== Liver metabolites of C57BL/6 mice exposed to manganese from birth to postnatal day 56 ==

Mice received manganese chloride at about 15 mg manganese per kg per day from postnatal day 1, first by mouth and then in drinking water after weaning. Controls received vehicle or plain water. Livers were taken at postnatal day 56 for untargeted metabolomics. The dose models human environmental overexposure, for example from contaminated well water, and the liver is the main route by which excess manganese is excreted into bile.

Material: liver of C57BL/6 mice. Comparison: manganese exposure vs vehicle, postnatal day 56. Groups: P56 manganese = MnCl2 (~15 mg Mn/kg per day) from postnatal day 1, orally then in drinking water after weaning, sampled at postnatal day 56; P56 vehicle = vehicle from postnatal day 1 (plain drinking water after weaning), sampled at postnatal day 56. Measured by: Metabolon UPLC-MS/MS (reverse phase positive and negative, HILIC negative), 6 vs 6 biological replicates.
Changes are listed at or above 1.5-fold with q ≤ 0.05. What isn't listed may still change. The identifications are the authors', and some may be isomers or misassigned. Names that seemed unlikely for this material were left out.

Of 906 compounds compared, 3 were higher and 1 lower in “P56 manganese” than in “P56 vehicle”.

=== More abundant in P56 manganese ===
Methylsuccinoylcarnitine; 3x, q=0.04
Ribose 1-phosphate; 2.4x, q=0.04
Inosine; 1.6x, q=0.04

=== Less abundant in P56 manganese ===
Orotic acid; 2x, q=0.04

Two of the higher metabolites, inosine and ribose 1-phosphate, are linked in purine nucleoside salvage, where inosine is split into hypoxanthine and ribose 1-phosphate. Orotic acid, an intermediate of pyrimidine synthesis, is lower. Both groups mix males and females, in opposite proportions (2 males and 4 females with vehicle, 4 males and 2 females with manganese).